## Pinocembrin

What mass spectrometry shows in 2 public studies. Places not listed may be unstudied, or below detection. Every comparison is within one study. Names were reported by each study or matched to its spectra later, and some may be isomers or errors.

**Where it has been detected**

• hindgut (Apis mellifera)  1 study
• leaf (Chresta plantaginifolia)  1 study
• leaf (Chuquiraga spinosa)  1 study